**Shikimic acid**

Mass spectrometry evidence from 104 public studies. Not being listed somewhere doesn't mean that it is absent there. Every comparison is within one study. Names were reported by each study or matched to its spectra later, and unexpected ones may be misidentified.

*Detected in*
  feces (Homo sapiens): 4 studies
  leaf (Nicotiana tabacum): 4 studies
  leaf (Camellia sinensis): 3 studies
  urine (Homo sapiens): 3 studies
  cultured cells (Chlamydomonas reinhardtii): 2 studies
  feces (Mus musculus): 2 studies
  leaf (Vitis vinifera): 2 studies
  leaf (Amaranthus caudatus): 1 study
  leaf (Amaranthus cruentus): 1 study
  leaf (Amaranthus hypochondriacus): 1 study
  seedling (Arabidopsis thaliana): 1 study
  cell suspension culture (Arabidopsis thaliana): 1 study
  leaf (Arabidopsis thaliana): 1 study
  shoot (Arabidopsis thaliana): 1 study
  root (Arabidopsis thaliana): 1 study
  aerial parts (Arabidopsis thaliana): 1 study
  leaf (Arachis hypogaea): 1 study
  shoot (Arachis hypogaea): 1 study
  fruiting body (Auricularia heimuer): 1 study
  leaf (Avena sativa): 1 study
  rumen fluid (Bos taurus): 1 study
  mesophyll cells (Brassica napus): 1 study
  guard cells (Brassica napus): 1 study
  cultured cells (Candida albicans): 1 study
  inflorescence (Cannabis sativa): 1 study
  feces (Capra hircus): 1 study
  shoot apical meristem (Carica papaya): 1 study
  cultured cells (Chaetoceros sp.): 1 study
  fruit pith (Citrus reticulata): 1 study
  pistil (Clematis): 1 study
  needle (Cryptomeria fortunei): 1 study
  tuber (Dioscorea polystachya): 1 study
  cultured cells (Ditylum sp.): 1 study
  leaf (Epimedium brevicornu): 1 study
  leaf (Epimedium brevicornu with Aspergillus cristatus): 1 study
  cultured cells (Escherichia coli): 1 study
  cecal contents (Gallus gallus): 1 study
  feces (Gallus gallus): 1 study
  fruit peel (Garcinia mangostana): 1 study
  fruit flesh (Garcinia mangostana): 1 study
  leaf (Ginkgo biloba): 1 study
  hypocotyl (Glycine max with Rhizoctonia solani): 1 study
  leaf (Glycine soja): 1 study
  root (Glycine soja): 1 study
  leaf (Hordeum vulgare): 1 study
  cultured cells (Klebsiella pneumoniae): 1 study
  shoot (Lotus japonicus): 1 study
  bud (Lycium barbarum): 1 study
  seed (Medicago truncatula): 1 study
  small intestinal content (Mus musculus): 1 study
  colon contents (Mus musculus): 1 study
  leaf (Nicotiana tabacum with Enterobacter hormaechei): 1 study
  grain (Oryza sativa): 1 study
  leaf sheath (Oryza sativa): 1 study
  seedling shoot (Oryza sativa): 1 study
  fruit (Panax ginseng): 1 study
  root (Panicum virgatum with Laccaria bicolor): 1 study
  rhizome (Paris polyphylla): 1 study
  root (Peucedanum praeruptorum): 1 study
  stem (Peucedanum praeruptorum): 1 study
  leaf (Peucedanum praeruptorum): 1 study
  flower (Peucedanum praeruptorum): 1 study
  cultured cells (Phaeodactylum tricornutum): 1 study
  phloem (Populus tremula): 1 study
  cambium (Populus tremula): 1 study
  expanding xylem (Populus tremula): 1 study
  mature xylem (Populus tremula): 1 study
  root (Populus tremula × Populus tremuloides): 1 study
  root (Prunus mume with Prunus persica): 1 study
  root (Prunus mume): 1 study
  stem (Prunus mume): 1 study
  stem (Prunus mume with Prunus persica): 1 study
  thallus (Riccia beyrichiana): 1 study
  thallus (Riccia sorocarpa): 1 study
  cultured cells (Saccharomyces cerevisiae): 1 study
  flower (Salix songarica): 1 study
  leaf (Salix songarica): 1 study
  leaf (Solanum habrochaites): 1 study
  glandular trichome (Solanum habrochaites): 1 study
  ovary (Solanum lycopersicum): 1 study
  leaf (Solanum lycopersicum): 1 study
  glandular trichome (Solanum lycopersicum): 1 study
  leaf (Solanum tuberosum): 1 study
  whole plant (Spirodela polyrhiza): 1 study
  cultured cells (Synechococcus sp.): 1 study
  feces (Taeniopygia guttata): 1 study
  berry (Vitis vinifera): 1 study
  leaf (Withania somnifera): 1 study
  cultured cells (Yarrowia lipolytica): 1 study
  leaf (Zea mays): 1 study
  grassland soil (microbial community): 1 study
  forest soil (microbial community): 1 study
  rhizosphere soil (microbial community with Arachis hypogaea): 1 study
  rhizosphere soil (microbial community with Glycine max): 1 study

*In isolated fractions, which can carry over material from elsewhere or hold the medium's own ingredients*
  root exudate, root exudates (Achillea millefolium): 1 study
  root exudate, root exudates (Alopecurus pratensis): 1 study
  cell suspension culture, soluble fraction (Arabidopsis thaliana): 1 study
  seedling, exudate (Arabidopsis thaliana): 1 study
  leaf surface, surface wash (Arabidopsis thaliana): 1 study
  root exudate, root exudates (Arrhenatherum elatius): 1 study
  root exudate, root exudates (Dactylis glomerata): 1 study
  root exudate, root exudates (Galium mollugo): 1 study
  root exudate, root exudates (Galium verum): 1 study
  leaf, apoplast (Hordeum vulgare): 1 study
  leaf, apoplast (Hordeum vulgare with Xanthomonas translucens): 1 study
  leaf surface, surface exudates (Lactuca sativa with Escherichia coli): 1 study
  root exudate, root exudates (Lolium perenne): 1 study
  root exudate, culture medium (Medicago sativa): 1 study
  feces, supernatant (Mus musculus): 1 study
  root, root exudates (Musa acuminata): 1 study
  root exudate, root exudates (Plantago lanceolata): 1 study
  root exudate, root exudates (Poa pratensis): 1 study
  root exudate, root exudates (Ranunculus acris): 1 study
  cultured cells, culture medium (Streptomyces sp. HU2014): 1 study
  seawater, dissolved fraction (microbial community): 1 study

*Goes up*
  high light vs normal light, wild type, in Chlamydomonas reinhardtii cells: 2.9× (n=4)
  Sphingomonas paucimobilis-conditioned vs uninoculated LB medium, in LB broth culture supernatant for Sphingomonas paucimobilis: 9.4× (n=3)
  atg1Δ vs ATG1-complemented, 72 h after inoculation, in Candida albicans cells grown in YPD batch culture: 1.5× (n=3)
  inflammatory bowel disease vs healthy controls, in human feces: 4× (n=43)
  antibiotic treatment vs untreated, in feces of female C57BL/6J mice: 6.6× (n=8)
  pollinated vs unpollinated, 2 days after anthesis, wild type, in ovaries of Solanum lycopersicum cv. Micro-Tom plants: 5.6× (n=6)
  pollinated vs unpollinated, 4 days after anthesis, wild type, in ovaries of Solanum lycopersicum cv. Micro-Tom plants: 4.7× (n=6)
  procera mutant vs wild type, unpollinated, 2 days after anthesis, in ovaries of Solanum lycopersicum cv. Micro-Tom plants: 4.5× (n=6)
  procera mutant vs wild type, unpollinated, 4 days after anthesis, in ovaries of Solanum lycopersicum cv. Micro-Tom plants: 2.3× (n=6)
  ethephon (200 ppm) vs water spray, in shoot apices of the main stem of melon (Cucumis melo cv. Yangjiaocui-QX) plants: 1.7× (n=3)
  deoxynivalenol vs water mock at 24 h, cultivar Remus, in treated spikelets with rachis from flowering ears of Triticum aestivum: 2.7× (n=5)
  deoxynivalenol vs water mock at 48 h, parent line CM, in treated spikelets with rachis from flowering ears of Triticum aestivum: 2.6× (n=5)
  deoxynivalenol vs water mock at 12 h, near-isogenic line C2, in treated spikelets with rachis from flowering ears of Triticum aestivum: 1.8× (n=5)
  deoxynivalenol vs water mock at 24 h, near-isogenic line C2, in treated spikelets with rachis from flowering ears of Triticum aestivum: 1.6× (n=5); this study has 2 more such comparisons

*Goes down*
  14-day nutrient starvation vs 24 h growth, wild type, in Chlamydomonas reinhardtii cells: 49× (n=5)
  14-day nutrient starvation vs 24 h growth, vip1-1 mutant, in Chlamydomonas reinhardtii cells: 18× (n=5)
  vip1-1 mutant vs wild type, both after 24 h growth, in Chlamydomonas reinhardtii cells: 2.2× (n=5)
  vip1-1 mutant vs wild type, both under high light, in Chlamydomonas reinhardtii cells: 3.2× (n=4)
  50 vs 30 days after pollination, in embryos of developing Juglans mandshurica fruit: 2.1× (n=3)
  70 vs 30 days after pollination, in embryos of developing Juglans mandshurica fruit: 5.5× (n=3)
  90 vs 30 days after pollination, in embryos of developing Juglans mandshurica fruit: 5.7× (n=3)
  bacterial colonization vs germ-free, at 9 weeks, in feces of gnotobiotic C57BL/6J mice: 31× (n=4)
  bacteria plus yeast colonization vs germ-free, at 9 weeks, in feces of gnotobiotic C57BL/6J mice: 39× (n=4)
  bacteria plus yeasts vs yeasts alone, at 4 weeks, in feces of gnotobiotic C57BL/6J mice: 26× (n=3)
  ecotype GS2 vs ecotype GS1, both with normal potassium, in leaves of wild soybean (Glycine soja) seedlings: 1.7× (n=4)
  ecotype GS2 vs ecotype GS1, both under low potassium stress, in leaves of wild soybean (Glycine soja) seedlings: 1.8× (n=4)
  post-herbivory (6 weeks after leaf beetle feeding) vs no herbivory, in surface-sterilized leaves of field-grown Camellia sinensis (cultivar Zhuyeqi) tea plants: 1.8× (n=3)
  40 vs 20 days after topping, field site LF, in leaves of field-grown Nicotiana tabacum cv. K326 plants: 2.5× (n=3)
  calcium and magnesium deficiency vs complete Hoagland's solution, in leaves (7th leaf, midrib removed, at flower budding) of cigar tobacco Nicotiana tabacum cultivar Haiyan 101: 1.6× (n=6)
  esca chlorotic leaves vs healthy vines, in leaves of field-grown Vitis vinifera 'Malvasia Fina' vines: 2× (n=6)
  esca scorched leaves vs healthy vines, in leaves of field-grown Vitis vinifera 'Malvasia Fina' vines: 2.3× (n=6)
  X. translucens pv. undulosa vs water infiltration, 24 h, in mesophyll apoplastic fluid from leaves of barley (Hordeum vulgare cv. Morex): 1.8× (n=4)
  X. translucens pv. translucens vs water infiltration, 24 h, in mesophyll apoplastic fluid from leaves of barley (Hordeum vulgare cv. Morex): 2.5× (n=4)
  fruiting vs vegetative stage (leaf), in leaves of Peucedanum praeruptorum plants: 7.9× (n=3)
  barren-tolerant ecotype GS2 vs common ecotype GS1, both under control potassium, in roots of wild soybean (Glycine soja) plants: 1.6× (n=4)
  flowering vs vegetative stage (root), in roots of Peucedanum praeruptorum plants: 2.5× (n=3)
  prolonged 300 mM mannitol vs water, prr7-5 RNAi line, in roots of potted hybrid aspen (Populus tremula × P. tremuloides) plants: 1.6× (n=4)
  ahp2,3,5 triple mutant vs wild type, without NaCl, in whole 11-day-old Arabidopsis thaliana seedlings grown on agar plates: 4.3× (n=3)
  arr1,10,12 triple mutant vs wild type, without NaCl, in whole 11-day-old Arabidopsis thaliana seedlings grown on agar plates: 6× (n=3)
  2-day recovery after heat vs unstressed control, in whole 11-day-old Arabidopsis thaliana Col-0 seedlings grown on agar plates: 2× (n=3)
  stepwise NaCl to 150 mM vs no salt, in shoots of 28-day-old soil-grown Lotus japonicus Gifu plants: 1.6× (n=7)
  75 mM NaCl from germination vs no salt, in shoots of 28-day-old soil-grown Lotus japonicus Gifu plants: 1.9× (n=6)
  gradual acclimation to 50 mM NaCl vs no salt, in shoots of 28-day-old soil-grown Lotus japonicus Gifu plants: 1.6× (n=7)
  gradual acclimation to 100 mM NaCl vs no salt, in shoots of 28-day-old soil-grown Lotus japonicus Gifu plants: 2× (n=7)
  gradual acclimation to 150 mM NaCl vs no salt, in shoots of 28-day-old soil-grown Lotus japonicus Gifu plants: 1.8× (n=7)
  25 mM NaCl from germination vs no salt, in shoots of 28-day-old soil-grown Lotus japonicus Gifu plants: 1.7× (n=6); this study has 2 more such comparisons
  50 mM NaCl from day 8 vs no salt, in shoots of soil-grown Lotus japonicus Gifu plants at 28 days: 1.6× (n=6)
  25 mM NaCl from germination vs no salt, in shoots of soil-grown Lotus japonicus Gifu plants at 28 days: 1.6× (n=5)
  fruiting vs vegetative stage (stem), in stems of Peucedanum praeruptorum plants: 10× (n=3)

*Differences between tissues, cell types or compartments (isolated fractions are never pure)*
  root vs leaf, vegetative stage, in Peucedanum praeruptorum: 12× lower (n=3)